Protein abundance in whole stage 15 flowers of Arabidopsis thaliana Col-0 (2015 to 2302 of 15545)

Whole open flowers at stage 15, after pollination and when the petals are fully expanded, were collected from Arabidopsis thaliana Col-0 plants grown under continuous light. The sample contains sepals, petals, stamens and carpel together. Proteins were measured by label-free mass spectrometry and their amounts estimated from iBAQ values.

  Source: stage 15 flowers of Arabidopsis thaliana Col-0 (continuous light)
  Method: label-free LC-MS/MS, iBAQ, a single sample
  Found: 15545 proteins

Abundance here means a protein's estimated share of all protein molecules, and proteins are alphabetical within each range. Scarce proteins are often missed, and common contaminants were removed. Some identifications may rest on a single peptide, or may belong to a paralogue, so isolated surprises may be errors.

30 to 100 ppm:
  4CLL7, 4-coumarate--CoA ligase-like 7
  ABCB19, ABC transporter B family member 19
  ABCF3, ABC transporter F family member 3
  ACA13, Putative calcium-transporting ATPase 13, plasma membrane-type
  ACA2, Calcium-transporting ATPase 2, plasma membrane-type
  ADNT1, Mitochondrial adenine nucleotide transporter ADNT1
  AGAL2, Alpha-galactosidase 2
  AGO5, Protein argonaute 5
  AHASS1, Acetolactate synthase small subunit 1, chloroplastic
  AIG2LB, AIG2-like protein B
  AKHSDH1, Bifunctional aspartokinase/homoserine dehydrogenase 1, chloroplastic
  AL3, PHD finger protein ALFIN-LIKE 3
  ALY1, THO complex subunit 4A
  ALY3, THO complex subunit 4C
  AMI1, Amidase 1
  APA3, Aspartic proteinase A3
  APY2, Apyrase 2
  ASB2, Anthranilate synthase beta subunit 2, chloroplastic
  ASN2, Asparagine synthetase [glutamine-hydrolyzing] 2
  At1g02813, Uncharacterized protein
  At1g07440, Tropinone reductase homolog At1g07440
  At1g08370, mRNA-decapping enzyme-like protein
  At1g14010, Transmembrane emp24 domain-containing protein p24delta7
  At1g14650, Probable splicing factor 3A subunit 1
  At1g18250, Thaumatin-like protein
  At1g21850, Sks8
  At1g22200, Endoplasmic reticulum vesicle transporter protein
  AT1G25211
  At1g26320, Zinc-binding dehydrogenase family protein
  At1g26690, Transmembrane emp24 domain-containing protein p24delta9
  At1g28305, S-protein homolog
  At1g30820, CTP synthase
  At1g31730, AP-4 complex subunit epsilon
  At1g31850, Probable methyltransferase PMT20
  At1g33170, Probable methyltransferase PMT18
  At1g55160, WAS/WASL-interacting family protein
  At1g56700, Peptidase C15, pyroglutamyl peptidase I-like protein
  At1g63290, Ribulose-phosphate 3-epimerase
  At1g64650, Molybdate-anion transporter
  At1g66250, Glucan endo-1,3-beta-glucosidase 2
  At1g72230, (thale cress) hypothetical protein
  At1g78150, (thale cress) hypothetical protein
  At2g02400, NAD(P)-binding Rossmann-fold superfamily protein
  AT2G04280
  At2g14880, DM2 domain-containing protein
  At2g16940, At2g16940
  AT2G18740
  At2g24580, Probable sarcosine oxidase
  At2g27680, At2g27680/F15K20.22
  AT2G30000
  At2g31425, Plant invertase/pectin methylesterase inhibitor superfamily protein
  At2g32600, At2g32600/T26B15.16
  At2g37470, Histone H2B.4
  At2g40020, Nucleolar histone methyltransferase-related protein
  At2g44790, Uclacyanin-2
  At2g47380, Probable cytochrome c oxidase subunit 5C-1
  At2g47970, NPL4-like protein 2
  At3g03070, NADH dehydrogenase [ubiquinone] iron-sulfur protein 6, mitochondrial
  At3g04600, Tryptophan--tRNA ligase, cytoplasmic
  At3g05900, Uncharacterized protein
  At3g06035, Uncharacterized GPI-anchored protein At3g06035
  At3g10570, Putative cytochrome p450
  At3g11800, (thale cress) hypothetical protein
  At3g15680, At3g15680
  At3g17160, At3g17160
  At3g18570, Oleosin family protein
  At3g19010, Fe2OG dioxygenase domain-containing protein
  At3g21600, Senescence/dehydration-associated protein-like protein
  At3g26460, Major latex protein-like
  At3g43860, Endoglucanase 16
  At3g47590, Alpha/beta-Hydrolases superfamily protein
  At3g48460, GDSL esterase/lipase At3g48460
  At3g51000, soluble epoxide hydrolase
  At3g52990, Pyruvate kinase
  At3g58140, Phenylalanine--tRNA ligase, chloroplastic/mitochondrial
  At3g61870, Plant/protein
  At4g01897, At4g01897
  At4g02340, soluble epoxide hydrolase
  At4g09890, At4g09890
  At4g10050, Protein phosphatase methylesterase 1
  At4g10300, (S)-ureidoglycine aminohydrolase cupin domain-containing protein
  AT4G10750
  At4g14930, (thale cress) hypothetical protein
  AT4G16060
  At4g16380, Heavy metal transport/detoxification superfamily protein
  AT4G17720
  At4g20830, Berberine bridge enzyme-like 19
  At4g23620, Ribosomal protein L25/Gln-tRNA synthetase, anti-codon-binding domain-containing protein
  At4g24380, Dihydrofolate reductase
  At4g26870, Aspartate--tRNA ligase 1, cytoplasmic
  AT4G29260
  At4g31360, Uncharacterized protein AT4g31360
  At4g36750, Probable NAD(P)H dehydrogenase (quinone) FQR1-like 2
  At4g38040, AT4G38040 protein
  AT4G38350
  AT4G38810
  At4g39680, SAP domain-containing protein
  At5g03460, (thale cress) hypothetical protein
  At5g04420, Acyl-CoA-binding domain-containing protein
  AT5G08580
  At5g10780, ER membrane protein complex subunit 4
  At5g11810, Uncharacterized protein
  At5g13030, Selenoprotein O
  At5g15910, NAD(P)-binding Rossmann-fold superfamily protein
  At5g19485, Translation initiation factor eIF2B subunit gamma
  At5g20060, Alpha/beta-Hydrolases superfamily protein
  At5g21060, Homoserine dehydrogenase
  At5g23250, Succinate--CoA ligase [ADP-forming] subunit alpha-2, mitochondrial
  At5g24710, Uncharacterized protein At5g24710
  At5g44720, (thale cress) hypothetical protein
  At5g45880, At5g45880
  At5g46070, Uncharacterized protein At5g46070
  At5g47190, Large ribosomal subunit protein bL19cy
  At5g48960, HAD-superfamily hydrolase, subfamily IG, 5'-nucleotidase
  At5g49950, Alpha/beta-Hydrolases superfamily protein
  At5g53620, DUF7725 domain-containing protein
  At5g55530, (thale cress) hypothetical protein
  At5g58090, Glucan endo-1,3-beta-glucosidase 6
  At5g60615, Putative defensin-like protein 274
  At5g61510, Probable quinone oxidoreductase
  At5g64400, (thale cress) hypothetical protein
  At5g67630, RuvB-like helicase
  BAM3, Beta-amylase 3, chloroplastic
  BCCP2, Biotin carboxyl carrier protein of acetyl-CoA carboxylase 2, chloroplastic
  C50, Chaperone protein dnaJ 50
  CDSP32, Thioredoxin-like protein CDSP32, chloroplastic
  CGR3, Probable pectin methylesterase CGR3
  CHC1, Clathrin heavy chain 1
  CHL, Chloroplastic lipocalin
  CHLD, Magnesium-chelatase subunit ChlD, chloroplastic
  CINV1, Alkaline/neutral invertase CINV1
  CLMP1, Protein CLMP1
  CLPT1, ATP-dependent Clp protease ATP-binding subunit CLPT1, chloroplastic
  CLPT2, ATP-dependent Clp protease ATP-binding subunit CLPT2, chloroplastic
  COX6A, Cytochrome c oxidase subunit 6a, mitochondrial
  CRRSP26, Cysteine-rich repeat secretory protein 26
  CSN3, COP9 signalosome complex subunit 3
  CUL4, Cullin-4
  CYP21-4, Peptidyl-prolyl cis-trans isomerase CYP21-4
  DAAT, D-amino-acid transaminase, chloroplastic
  DEK4, DEK domain-containing chromatin-associated protein 4
  DHQS, 3-dehydroquinate synthase, chloroplastic
  DIT1, Dicarboxylate transporter 1, chloroplastic
  DRG3, Developmentally-regulated G-protein 3
  DRT100, DNA damage-repair/toleration protein DRT100
  DRT102, DNA damage-repair/toleration protein DRT102
  DUT, Deoxyuridine 5'-triphosphate nucleotidohydrolase
  EBS, Chromatin remodeling protein EBS
  EIF(ISO)4E, Eukaryotic translation initiation factor isoform 4E
  ERD15, Protein EARLY RESPONSIVE TO DEHYDRATION 15
  ERD7, Protein EARLY-RESPONSIVE TO DEHYDRATION 7, chloroplastic
  ETFA, Electron transfer flavoprotein subunit alpha, mitochondrial
  EXO70C2, Exocyst complex component EXO70C2
  FAAH, Fatty acid amide hydrolase
  FAB2, Stearoyl-[acyl-carrier-protein] 9-desaturase 7, chloroplastic
  FOLD4, Bifunctional protein FolD 4, chloroplastic
  FPS1, Farnesyl pyrophosphate synthase 1, mitochondrial
  GEBPL, GLABROUS1 enhancer-binding protein-like
  GET3A, ATPase GET3A
  GGCT2;3, Gamma-glutamylcyclotransferase 2-3
  GLTP1, Glycolipid transfer protein 1
  GLX2-4, Probable hydroxyacylglutathione hydrolase 2, chloroplastic
  HIPP26, Heavy metal-associated isoprenylated plant protein 26
  HIR4, Hypersensitive-induced response protein 4
  HISN8, Histidinol dehydrogenase, chloroplastic
  HIT4, Protein HEAT INTOLERANT 4
  IDH6, Isocitrate dehydrogenase [NAD] catalytic subunit 6, mitochondrial
  ILR1, IAA-amino acid hydrolase ILR1
  IMDH1, 3-isopropylmalate dehydrogenase 1, chloroplastic
  IMDH2, 3-isopropylmalate dehydrogenase 2, chloroplastic
  IPK2b, Inositol polyphosphate multikinase beta
  IPMS2, 2-isopropylmalate synthase 2, chloroplastic
  ITPK1, Inositol-tetrakisphosphate 1-kinase 1
  JAL5, Jacalin-related lectin 5
  KIN10, SNF1-related protein kinase catalytic subunit alpha KIN10
  KLCR1, Protein KINESIN LIGHT CHAIN-RELATED 1
  KPNB1, Importin subunit beta-1
  LESV, Protein LIKE EARLY STARVATION, chloroplastic
  LIF2, Heterogeneous nuclear ribonucleoprotein Q
  LIL3.2, Light-harvesting complex-like protein 3 isotype 2, chloroplastic
  LKR/SDH, Alpha-aminoadipic semialdehyde synthase
  LON1, Lon protease homolog 1, mitochondrial
  MAP1B, Methionine aminopeptidase 1B, chloroplastic
  MEE23, Monolignol oxidoreductase AtBBE-like 15
  MFP1, MAR-binding filament-like protein 1
  MIC10, MICOS complex subunit MIC10
  MPK6, Mitogen-activated protein kinase 6
  MSBP2, Membrane steroid-binding protein 2
  NAA10, N-terminal acetyltransferase A complex catalytic subunit NAA10
  NADP-ME4, NADP-dependent malic enzyme 4, chloroplastic
  NBP35, Cytosolic Fe-S cluster assembly factor NBP35
  ND1, NADH-ubiquinone oxidoreductase chain 1
  NEET, CDGSH iron-sulfur domain-containing protein NEET
  NMT1, Phosphoethanolamine N-methyltransferase 1
  NOP5-1, Probable nucleolar protein 5-1
  NQR
  NRPB11, DNA-directed RNA polymerases II, IV and V subunit 11
  NRPB5A, DNA-directed RNA polymerases II and IV subunit 5A
  NUP62, Nuclear pore complex protein NUP62
  OEP37, Outer envelope pore protein 37, chloroplastic
  OTU2, OVARIAN TUMOR DOMAIN-containing deubiquitinating enzyme 2
  P4H2, Prolyl 4-hydroxylase 2
  P4H5, Prolyl 4-hydroxylase 5
  P58IPK, DnaJ protein P58IPK homolog
  PAE3, Pectin acetylesterase 3
  PAL1, Phenylalanine ammonia-lyase 1
  PAP29, Probable inactive purple acid phosphatase 29
  PBD1, Proteasome subunit beta type-2-A
  PDAT1, Phospholipid:diacylglycerol acyltransferase 1
  PDCB3, PLASMODESMATA CALLOSE-BINDING PROTEIN 3
  PDIL5-4, Protein disulfide-isomerase 5-4
  PER3, Peroxidase 3
  PER32, Peroxidase 32
  PER65, Peroxidase 65
  PEX22, Peroxisome biogenesis protein 22
  PEX4, Protein PEROXIN-4
  PGL3, 6-phosphogluconolactonase 3, chloroplastic
  PHB2, Prohibitin-2, mitochondrial
  PHOS34, Universal stress protein PHOS34
  PIRL9, Plant intracellular Ras-group-related LRR protein 9
  PME32, Probable pectinesterase/pectinesterase inhibitor 32
  PMRT15, Protein arginine N-methyltransferase 1.5
  PP2AB2, Serine/threonine protein phosphatase 2A 55 kDa regulatory subunit B beta isoform
  PPOX1, Protoporphyrinogen oxidase 1, chloroplastic
  PPOX2, Protoporphyrinogen oxidase 2, chloroplastic/mitochondrial
  PRL1, Protein pleiotropic regulatory locus 1
  PRS5, Ribose-phosphate pyrophosphokinase 5, chloroplastic
  PUR5, Phosphoribosylformylglycinamidine cyclo-ligase, chloroplastic
  PUR7, Phosphoribosylaminoimidazole-succinocarboxamide synthase, chloroplastic
  PVA13, Vesicle-associated protein 1-3
  PVA21, Vesicle-associated protein 2-1
  PXG5, Probable peroxygenase 5
  RABG3A, Ras-related protein RABG3a
  RANBP1C, Ran-binding protein 1 homolog c
  RH6, DEAD-box ATP-dependent RNA helicase 6
  RIN1, RuvB-like protein 1
  RLP51, Receptor-like protein 51
  RNS1, Ribonuclease 1
  RNS2, Ribonuclease 2
  RPL13AD, Large ribosomal subunit protein uL13w
  RPL18, Large ribosomal subunit protein uL18c
  RPL29, Large ribosomal subunit protein uL29c
  RPL35, Large ribosomal subunit protein bL35c
  RPS11B, Small ribosomal subunit protein uS17y
  RPS13, Small ribosomal subunit protein uS13c
  RPS21B, Small ribosomal subunit protein eS21z
  RPS21C, Small ribosomal subunit protein eS21y
  SBP2, Selenium-binding protein 2
  SBT4.13, Subtilisin-like protease SBT4.13
  SC35, Serine/arginine-rich splicing factor SC35
  SCPL11, Serine carboxypeptidase-like 11
  SCRL25, Putative defensin-like protein 231
  SDR1, (+)-neomenthol dehydrogenase
  SE, Serrate RNA effector molecule
  SEC221, 25.3 kDa vesicle transport protein SEC22-1
  SEC8, Exocyst complex component SEC8
  SKP1B, SKP1-like protein 1B
  SOT18, Cytosolic sulfotransferase 18
  SRP19, Signal recognition particle 19 kDa protein
  SSL10, Protein STRICTOSIDINE SYNTHASE-LIKE 10
  SSRP1, FACT complex subunit SSRP1
  STL2P, SEC12-like protein 2
  STP6, Sugar transport protein 6
  STT3B, Dolichyl-diphosphooligosaccharide--protein glycosyltransferase subunit STT3B
  SYP22, Syntaxin-22
  SYT5, Synaptotagmin-5
  TGD1, Protein TRIGALACTOSYLDIACYLGLYCEROL 1, chloroplastic
  TMN11, Transmembrane 9 superfamily member 11
  TOC33, Translocase of chloroplast 33, chloroplastic
  TS2, Threonine synthase 2, chloroplastic
  U2AF35A, Splicing factor U2af small subunit A
  U2AF65A, Splicing factor U2af large subunit A
  UBA2C, UBP1-associated protein 2C
  UBC14, Ubiquitin-conjugating enzyme E2 14
  UBP12, Ubiquitin C-terminal hydrolase 12
  UGE4, UDP-glucose 4-epimerase 4
  UGT87A1, UDP-glycosyltransferase 87A1
  USP, UDP-sugar pyrophosphorylase
  VAMP713, Vesicle-associated membrane protein 713
  VCS, Enhancer of mRNA-decapping protein 4
  VHA-E2, V-type proton ATPase subunit E2
  VIK, Serine/threonine-protein kinase VIK
  VLN4, Villin-4
  VPS33, Vacuolar protein-sorting-associated protein 33 homolog
  VSR1, Vacuolar-sorting receptor 1
  VTE1, Tocopherol cyclase, chloroplastic
  XBCP3
  ZEP, Zeaxanthin epoxidase, chloroplastic